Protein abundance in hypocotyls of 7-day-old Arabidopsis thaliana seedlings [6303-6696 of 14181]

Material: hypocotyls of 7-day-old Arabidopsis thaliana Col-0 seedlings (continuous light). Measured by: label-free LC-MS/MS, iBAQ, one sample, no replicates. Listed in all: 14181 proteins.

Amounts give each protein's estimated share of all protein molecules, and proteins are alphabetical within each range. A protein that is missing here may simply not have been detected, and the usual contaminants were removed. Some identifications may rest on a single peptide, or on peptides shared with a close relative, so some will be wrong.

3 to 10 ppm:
* Protein ABA DEFICIENT 4, chloroplastic (ABA4)
* ABC transporter G family member 35 (ABCG35)
* Probable aminotransferase ACS12 (ACS12)
* Arogenate dehydratase 3, chloroplastic (ADT3)
* Protein AE7 (AE7)
* AT-hook motif nuclear-localized protein 19 (AHL19)
* AT-hook motif nuclear-localized protein 4 (AHL4)
* AP-2 complex subunit alpha-1 (ALPHA-ADR)
* Ubiquinol oxidase 4, chloroplastic/chromoplastic (AOX4)
* Aspartyl protease family protein 1 (APF1)
* Pumilio homolog 4 (APUM4)
* Pumilio homolog 6, chloroplastic (APUM6)
* Rac-like GTP-binding protein ARAC1 (ARAC1)
* Rac-like GTP-binding protein ARAC4 (ARAC4)
* Acireductone dioxygenase 2 (ARD2)
* Auxin response factor 2 (ARF2)
* ADP-ribosylation factor-like protein 2 (ARL2)
* Actin-related protein 9 (ARP9)
* Actin-related protein 2/3 complex subunit 1A (ARPC1A)
* Two-component response regulator ARR1 (ARR1)
* Protein ALTERED SEED GERMINATION 2 (ASG2)
* Acetylserotonin O-methyltransferase (ASMT)
* DNA-directed RNA polymerase subunit (At1g01210)
* Prefoldin chaperone subunit family protein (At1g03760)
* (thale cress) hypothetical protein (At1g04780)
* Zinc finger CCCH domain-containing protein 3 (At1g04990)
* (thale cress) hypothetical protein (At1g06740)
* Small ribosomal subunit protein bS18c (At1g07210)
* Calcium-dependent lipid-binding (CaLB domain) family protein (At1g07310)
* Large ribosomal subunit protein uL29m (At1g07830)
* Uncharacterized protein At1g09290 (At1g09290)
* AT1G09500 protein (At1g09500)
* non-specific serine/threonine protein kinase (At1g10380)
* Probable sugar phosphate/phosphate translocator At1g12500 (At1g12500)
* (thale cress) hypothetical protein (At1g14340)
* Uncharacterized protein At1g15270 (At1g15270)
* Peptidyl-tRNA hydrolase, chloroplastic (At1g18440)
* tRNA pseudouridine(55) synthase (At1g20410)
* At1g24240/F3I6_17 (At1g24240)
* AT1G24560
* ARM repeat superfamily protein (At1g26170)
* Small ribosomal subunit protein mS23 (At1g26750)
* Uncharacterized protein At1g27385 (At1g27385)
* Probable pre-mRNA-splicing factor ATP-dependent RNA helicase DEAH4 (At1g27900)
* UPF0426 protein At1g28150, chloroplastic (At1g28150)
* (thale cress) hypothetical protein (At1g28510)
* BTB/POZ domain-containing protein At1g30440 (At1g30440)
* Probable receptor-like protein kinase At1g30570 (At1g30570)
* Twinkle homolog protein, chloroplastic/mitochondrial (At1g30680)
* CTP synthase (At1g30820)
* Electron carrier/iron ion-binding protein (At1g32730)
* GDSL esterase/lipase At1g33811 (At1g33811)
* AT1G34350
* Fe2OG dioxygenase domain-containing protein (At1g35190)
* Adenylosuccinate lyase (At1g36280)
* IMS import disulfide relay-system CHCH-CHCH-like Cx9C domain-containing protein (At1g47278)
* (thale cress) hypothetical protein (At1g47820)
* AT1G50120
* Calcineurin-like metallo-phosphoesterase superfamily protein (At1g53710)
* Translation initiation factor eIF2B subunit alpha (At1g53880)
* Probable serine/threonine-protein kinase At1g54610 (At1g54610)
* TPR5 (At1g56440)
* (thale cress) hypothetical protein (At1g59520)
* AT1G61990
* (thale cress) hypothetical protein (At1g66900)
* Neurofilament heavy protein (At1g70100)
* F20P5.9 protein (At1g70190)
* Probable 3-hydroxyisobutyrate dehydrogenase-like 2, mitochondrial (At1g71170)
* Probable 3-hydroxyisobutyrate dehydrogenase-like 3, mitochondrial (At1g71180)
* COP1-interacting protein-like protein (At1g72410)
* Probable choline kinase 2 (At1g74320)
* AT1G79070
* Pentatricopeptide repeat-containing protein At1g79080, chloroplastic (At1g79080)
* AT1G80620
* At2g01870 (At2g01870)
* DNA helicase (At2g03270)
* At2g03505 (At2g03505)
* BSD domain-containing protein (At2g10950)
* Uncharacterized protein At2g11000 (At2g11000)
* AT2G17240
* Uncharacterized protein At2g18850 (At2g18850)
* Expressed protein (At2g21440)
* AT2G23300
* AFG1-like ATPase family protein (At2g25530)
* Probable protein phosphatase 2C 22 (At2g25620)
* (thale cress) hypothetical protein (At2g25670)
* Zinc finger FYVE domain protein (At2g25730)
* Leucine-rich repeat protein kinase family protein (At2g27060)
* Zinc finger CCCH domain-containing protein 24 (At2g28450)
* Uncharacterized protein At2g32640 (At2g32640)
* Disease resistance family protein / LRR family protein (At2g34930)
* Protein yippee-like (At2g40110)
* At2g44200/F6E13.34 (At2g44200)
* Threonylcarbamoyl-AMP synthase (At3g01920)
* ARM repeat superfamily protein (At3g02710)
* F-box protein At3g03040 (At3g03040)
* Putative metallophosphoesterase At3g03305 (At3g03305)
* glucan endo-1,3-beta-D-glucosidase (At3g04010)
* (thale cress) hypothetical protein (At3g04710)
* Pentatricopeptide repeat-containing protein At3g04760, chloroplastic (At3g04760)
* ARM repeat superfamily protein (At3g08960)
* Mitochondrial inner membrane protease subunit 2 (At3g08980)
* mRNA guanylyltransferase (At3g09100)
* Vacuolar protein sorting 55 (VPS55) family protein (At3g11530)
* BUG22 (At3g12300)
* Defective in cullin neddylation protein (At3g12760)
* (thale cress) hypothetical protein (At3g13510)
* Protein BIG GRAIN 1-like A (At3g13980)
* Glycosyl transferase family 1 domain-containing protein (At3g15940)
* ARM repeat superfamily protein (At3g17340)
* AP-5 complex subunit beta-like protein (At3g19870)
* RNA recognition motif (RRM)-containing protein (At3g23900)
* Non-lysosomal glucosylceramidase (At3g24180)
* Protein MIZU-KUSSEI 1 (At3g25640)
* CAAX amino terminal protease family protein (At3g26085)
* AT3g27050/MOJ10_14 (At3g27050)
* At3g27610 (At3g27610)
* 3-dehydroquinate synthase (At3g28760)
* Zinc finger CCCH domain-containing protein 42 (At3g47120)
* Uncharacterized protein At3g49140 (At3g49140)
* Putative LEA protein (At3g50790)
* Altered inheritance of mitochondria protein (At3g51100)
* Serine/threonine-protein kinase RIO2 (At3g51270)
* (thale cress) hypothetical protein (At3g51510)
* (thale cress) hypothetical protein (At3g51580)
* (thale cress) hypothetical protein (At3g52220)
* AT3g56820/T8M16_150 (At3g56820)
* Nucleolar-like protein (At3g57780)
* Quinoprotein amine dehydrogenase, beta chain-like RIC1-like guanyl-nucleotide exchange factor (At3g61480)
* At4g04614 (At4g04614)
* Mannose-P-dolichol utilization defect 1 protein homolog 2 (At4g07390)
* GDSL esterase/lipase At4g10955 (At4g10955)
* AT4G15010 protein (At4g15010)
* Uncharacterized protein (At4g15790)
* Small nuclear ribonucleoprotein family protein (At4g18372)
* GD3B (At4g20720)
* PHD finger protein-like protein (At4g23860)
* AT4G24370
* Elongation factor P (EF-P) family protein (At4g26310)
* Vesicle transport protein (At4g26550)
* HnRNP-like protein (At4g26650)
* Intracellular protein transporter (At4g27620)
* Glycine-rich protein family (At4g27850)
* Uncharacterized protein At4g28025 (At4g28025)
* Phosphorylase superfamily protein (At4g28940)
* non-specific serine/threonine protein kinase (At4g31170)
* Nucleoporin (At4g31570)
* Transmembrane protein (At4g32680)
* Uncharacterized protein At4g36840 (At4g36840)
* Uncharacterized protein (At4g37090)
* Choline transporter-like protein (At4g38640)
* Spatacsin carboxy-terminus protein (At4g39420)
* Carbohydrate-binding-like fold (At5g01260)
* Uncharacterized protein At5g01610 (At5g01610)
* PAN domain-containing protein At5g03700 (At5g03700)
* ARM repeat superfamily protein (At5g06120)
* KRR1 small subunit processome component (At5g08420)
* AT5G10700
* Thioredoxin superfamily protein (At5g11640)
* Pentatricopeptide repeat (PPR) superfamily protein (At5g14350)
* Small ribosomal subunit protein mS81 (rPPR8) (At5g15980)
* Uncharacterized protein At5g18230 (At5g18230)
* Tudor domain protein (DUF1767) (At5g19950)
* AT5g20600/F7C8_190 (At5g20600)
* Alcohol dehydrogenase-like 6 (At5g24760)
* (thale cress) hypothetical protein (At5g27760)
* Fcf2 pre-rRNA processing protein (At5g30495)
* RRM domain-containing protein (At5g32450)
* Eukaryotic translation initiation factor 4C (At5g35680)
* X8 domain-containing protein (At5g35740)
* S-adenosyl-L-methionine-dependent methyltransferases superfamily protein (At5g40830)
* At5g41870 (At5g41870)
* AT5G43400
* GDSL esterase/lipase At5g45670 (At5g45670)
* AT5G46840
* Phosphatidylinositol-glycan biosynthesis class X-like protein (At5g46850)
* NADH dehydrogenase [ubiquinone] 1 beta subcomplex subunit 8, mitochondrial (At5g47570)
* AT5g49210/K21P3_8 (At5g49210)
* RNA pseudouridine synthase 7 (At5g51140)
* Uncharacterized protein At5g51220 (At5g51220)
* AT5G51350
* LIM domain protein (At5g52950)
* (thale cress) hypothetical protein (At5g55670)
* Pathogenesis-related protein 1 (At5g57625)
* Threonylcarbamoyl-AMP synthase (At5g60590)
* P-loop containing nucleoside triphosphate hydrolases superfamily protein (At5g61450)
* (thale cress) hypothetical protein (At5g63280)
* Transmembrane protein (At5g65250)
* Protein ecdysoneless homolog (At5g65490)
* ATG8-interacting protein 1 (ATI1)
* ATILP1
* Chaperone protein dnaJ 16 (ATJ16)
* ATMAP4K
* Defensin-like protein 195 (ATTI1)
* AUGMIN subunit 3 (AUG3)
* AUGMIN subunit 4 (AUG4)
* Auxilin-related protein 1 (AUXI1)
* Xyloglucan O-acetyltransferase 1 (AXY4)
* Probable serine/threonine protein phosphatase 2A regulatory subunit B''delta (B''DELTA)
* Serine/threonine protein phosphatase 2A 57 kDa regulatory subunit B' theta isoform (B'THETA)
* Beta carbonic anhydrase 6, mitochondrial (BCA6)
* Protein BRI1-5 ENHANCED 1 (BEN1)
* Transcription factor BIM2 (BIM2)
* Bifunctional dethiobiotin synthetase/7,8-diamino-pelargonic acid aminotransferase, mitochondrial (BIO3-BIO1)
* Serine/threonine-protein kinase BSK6 (BSK6)
* Probable CCR4-associated factor 1 homolog 7 (CAF1-7)
* Calcineurin B-like protein 10 (CBL10)
* DUF21 domain-containing protein At1g55930, chloroplastic (CBSDUFCH2)
* CBS domain-containing protein CBSX6 (CBSX6)
* Protein COFACTOR ASSEMBLY OF COMPLEX C SUBUNIT B CCB4, chloroplastic (CCB4)
* Polyadenylate-binding protein-interacting protein 10 (CID10)
* Polyadenylate-binding protein-interacting protein 2 (CID2)
* Polyadenylate-binding protein-interacting protein 3 (CID3)
* CBL-interacting serine/threonine-protein kinase 12 (CIPK12)
* CBL-interacting serine/threonine-protein kinase 8 (CIPK8)
* Casein kinase 1-like protein 5 (CKL5)
* Casein kinase 1-like protein 7 (CKL7)
* Chorismate mutase 2 (CM2)
* 2-oxoglutarate and iron-dependent oxygenase domain-containing protein CP2 (CP2)
* Cycloeucalenol cycloisomerase (CPI1)
* Calcium-dependent protein kinase 4 (CPK4)
* Calcium-dependent protein kinase 6 (CPK6)
* RNA polymerase II C-terminal domain phosphatase-like 2 (CPL2)
* Chaperonin 60 subunit beta 4, chloroplastic (CPN60B4)
* Cryptochrome DASH, chloroplastic/mitochondrial (CRYD)
* Cellulose synthase-like protein D3 (CSLD3)
* Protein COP1 SUPPRESSOR 2 (CSU2)
* CAX-interacting protein 4 (CXIP4)
* Phragmoplastin DRP1B (DRP1B)
* DNA-damage-repair/toleration protein 111 (DRT111)
* Dual specificity protein phosphatase 1B (DSPTP1B)
* Protein DETOXIFICATION 13 (DTX13)
* Protein DETOXIFICATION 33 (DTX33)
* EH domain-containing protein 2 (EHD2)
* Protein ELC (ELC)
* Early nodulin-like protein 8 (ENODL8)
* Endochitinase EP3 (EP3)
* Protein phosphatase EYA (EYA)
* Flap endonuclease 1 (FEN1)
* Frataxin, mitochondrial (FH)
* Fasciclin-like arabinogalactan protein 10 (FLA10)
* Fasciclin-like arabinogalactan protein 4 (FLA4)
* Flavonol synthase/flavanone 3-hydroxylase (FLS1)
* Flavin-containing monooxygenase FMO GS-OX4 (FMOGS-OX4)
* Dihydroneopterin aldolase 1 (FOLB1)
* Farnesyl pyrophosphate synthase 2 (FPS2)
* FT-interacting protein 3 (FTIP3)
* ATP-dependent zinc metalloprotease FTSH 10, mitochondrial (FTSH10)
* Putative fucosyltransferase-like protein (FUT12)
* Glucose-6-phosphate 1-dehydrogenase 3, chloroplastic (G6PD3)
* Beta-glucuronosyltransferase GlcAT14A (GLCAT14A)
* GCN5-related N-acetyltransferase 9 (GNAT9)
* Glycerol-3-phosphate acyltransferase 9 (GPAT9)
* Glycine-rich domain-containing protein 1 (GRDP1)
* Glutathione S-transferase T3 (GSTT3)
* L-gulonolactone oxidase 3 (GULLO3)
* E3 ubiquitin-protein ligase HAKAI homolog (HAKAI)
* Biotin--protein ligase 1, chloroplastic (HCS1)
* Bifunctional adenosine 5'-phosphosulfate phosphorylase/adenylylsulfatase HINT4 (HINT4)
* Heavy metal-associated isoprenylated plant protein 34 (HIPP34)
* Imidazoleglycerol-phosphate dehydratase 2, chloroplastic (HISN5B)
* Hsp70-Hsp90 organizing protein 3 (HOP3)
* Hydroxyproline O-galactosyltransferase HPGT2 (HPGT2)
* Hydroxyproline O-galactosyltransferase HPGT1 (HPTG1)
* Zinc finger CCCH domain-containing protein 37 (HUA1)
* Translation initiation factor IF3-1, mitochondrial (IF3-1)
* tRNA dimethylallyltransferase 9 (IPT9)
* Protein IQ-DOMAIN 30 (IQD30)
* Probable beta-1,4-xylosyltransferase IRX10 (IRX10)
* Transcriptional elongation regulator MINIYO (IYO)
* 3-ketoacyl-CoA synthase 11 (KCS11)
* 3-ketoacyl-CoA synthase 3 (KCS3)
* RNA polymerase II transcriptional coactivator KELP (KELP)
* Kinesin-like protein KIN-14E (KIN14E)
* Kinesin-like protein KIN-14J (KIN14J)
* Kinesin-like protein KIN-5D (KIN5D)
* Homeobox protein knotted-1-like 1 (KNAT1)
* Protein KTI12 homolog (KTI12)
* L-type lectin-domain containing receptor kinase I.9 (LECRK19)
* Probable E3 ubiquitin-protein ligase LOG2 (LOG2)
* Transcriptional corepressor LEUNIG (LUG)
* Protein MULTIPLE CHLOROPLAST DIVISION SITE 1 (MCD1)
* DNA replication licensing factor MCM6 (MCM6)
* DNA replication licensing factor MCM7 (MCM7)
* Mediator of RNA polymerase II transcription subunit 32 (MED32)
* MAG2-interacting protein 2 (MIP2)
* Vacuolar fusion protein MON1 homolog (MON1)
* Protein MODIFIER OF SNC1 1 (MOS1)
* Mitogen-activated protein kinase 2 (MPK2)
* Mitogen-activated protein kinase 20 (MPK20)
* Mitogen-activated protein kinase 7 (MPK7)
* Mechanosensitive ion channel protein 9 (MSL9)
* 5'-methylthioadenosine/S-adenosylhomocysteine nucleosidase (MTN2)
* Membrane-anchored ubiquitin-fold protein 3 (MUB3)
* Probable amino-acid acetyltransferase NAGS1, chloroplastic (NAGS1)
* Nucleobase-ascorbate transporter 12 (NAT12)
* Protein NETWORKED 1D (NET1D)
* DNA polymerase II subunit B4 (NF-YB11)
* NifU-like protein 3, chloroplastic (NIFU3)
* Protein NRT1/ PTR FAMILY 2.10 (NPF2.10)
* Protein NRT1/ PTR FAMILY 2.9 (NPF2.9)
* Phototropic-responsive NPH3 family protein NPY5 (NPY5)
* Nuclear pore complex protein NUP133 (NUP133)
* Nuclear pore complex protein NUP35 (NUP35)
* Nuclear pore complex protein NUP96 (NUP96)
* Outer envelope protein 61 (OEP61)
* O-fucosyltransferase 29 (OFUT29)
* O-fucosyltransferase 36 (OFUT36)
* Outer envelope protein 64, mitochondrial (OM64)
* Protein OSB3, chloroplastic/mitochondrial (OSB3)
* OVARIAN TUMOR DOMAIN-containing deubiquitinating enzyme 4 (OTU4)
* Phosphatidate phosphatase PAH2 (PAH2)
* Probable protein S-acyltransferase 14 (PAT14)
* Plasma membrane-associated cation-binding protein 2 (PCAP2)
* Pterin-4-alpha-carbinolamine dehydratase 2, mitochondrial (PDL2)
* PWWP domain-containing protein 3 (PDP3)
* Phytyl ester synthase 2, chloroplastic (PES2)
* Peroxisome biogenesis protein 19-2 (PEX19-2)
* Phosphatidylinositol 4-kinase alpha 1 (PI4KA1)
* Phospholipase D beta 1 (PLDBETA1)
* Pyridoxal reductase, chloroplastic (PLR1)
* Polyribonucleotide nucleotidyltransferase 2, mitochondrial (PNP2)
* BTB/POZ domain-containing protein POB1 (POB1)
* Potassium transporter 7 (POT7)
* Peter Pan-like protein (PPAN)
* Proteinaceous RNase P 3 (PRORP3)
* Plant UBX domain-containing protein 13 (PUX13)
* Ras-related protein RABA2d (RABA2D)
* Ras-related protein RABG3b (RABG3B)
* RAF-like serine/threonine-protein kinase 20 (RAF20)
* Retinoblastoma-related protein 1 (RBR1)
* DEAD-box ATP-dependent RNA helicase 26 (RH26)
* DEAD-box ATP-dependent RNA helicase 27 (RH27)
* DEAD-box ATP-dependent RNA helicase 30 (RH30)
* DEAD-box ATP-dependent RNA helicase 32 (RH32)
* DEAD-box ATP-dependent RNA helicase 47, mitochondrial (RH47)
* 18S rRNA (guanine-N(7))-methyltransferase RID2 (RID2)
* Receptor-like protein 44 (RLP44)
* Receptor-like protein 54 (RLP54)
* Large ribosomal subunit protein uL16y (RPL10B)
* Large ribosomal subunit protein uL2my, C-terminal part (RPL2-C)
* Disease resistance RPP13-like protein 4 (RPP13L4)
* Small ribosomal subunit protein uS9y (RPS16B)
* 26S proteasome regulatory subunit S10B homolog B (RPT4B)
* 26S proteasome regulatory subunit 8 homolog B (RPT6B)
* SUMO-activating enzyme subunit 1A (SAE1A)
* Zinc finger A20 and AN1 domain-containing stress-associated protein 2 (SAP2)
* SAT32
* Style cell-cycle inhibitor 1 (SCI1)
* Sialyltransferase-like protein 2 (SIA2)
* Shikimate kinase 2, chloroplastic (SK2)
* Shewanella-like protein phosphatase 1 (SLP1)
* Nonsense-mediated mRNA decay factor SMG7 (SMG7)
* Paired amphipathic helix protein Sin3-like 2 (SNL2)
* Paired amphipathic helix protein Sin3-like 6 (SNL6)
* Signal peptide peptidase-like 1 (SPPL1)
* Protein SRG1 (SRG1)
* Transcription factor SRM1 (SRM1)
* Delta(7)-sterol-C5(6)-desaturase 1 (STE1)
* Septin and tuftelin-interacting protein 1 homolog 1 (STIPL1)
* Sucrose transport protein SUC1 (SUC1)
* SUPPRESSOR-OF-WHITE-APRICOT/SURP RNA-binding domain containing protein 1 (SWAP1)
* Chromatin structure-remodeling complex protein SYD (SYD)
* Syntaxin-52 (SYP52)
* Protein tesmin/TSO1-like CXC 5 (TCX5)
* THO complex subunit 2 (THO2)
* DNA topoisomerase 1 alpha (TOP1A)
* TPR2
* Thioredoxin H1 (TRX1)
* UBP1-associated proteins 1A (UBA1A)
* Probable ubiquitin-conjugating enzyme E2 23 (UBC23)
* Ubiquitin carboxyl-terminal hydrolase 26 (UBP26)
* Ubiquitin carboxyl-terminal hydrolase 8 (UBP8)
* UDP-glycosyltransferase 71C2 (UGT71C2)
* UDP-glycosyltransferase 73B5 (UGT73B5)
* UDP-glycosyltransferase 73C5 (UGT73C5)
* Probable UMP-CMP kinase 1 (UMK1)
* Vesicle-associated membrane protein 722 (VAMP722)
* Vesicle-associated membrane protein 724 (VAMP724)
* Varicose-related protein (VCR)
* Phosphatidylinositol 3-kinase VPS34 (VPS34)
* Vacuolar protein sorting-associated protein 35B (VPS35B)
* VQ motif-containing protein 22 (VQ22)
* Vacuolar-sorting receptor 3 (VSR3)
* Vesicle transport v-SNARE 12 (VTI12)
* Thioredoxin-like 3-1, chloroplastic (WCRKC1)
* WPP domain-interacting protein 3 (WIP3)
* WPP domain-interacting tail-anchored protein 1 (WIT1)
* WPP domain-interacting tail-anchored protein 2 (WIT2)
* Myosin-15 (XI-I)
* Xyloglucan endotransglucosylase/hydrolase protein 22 (XTH22)
* YlmG homolog protein 1-1, chloroplastic (YLMG1-1)
* Polynucleotide 3'-phosphatase ZDP (ZDP)
* Centromere/kinetochore protein zw10 homolog (ZW10)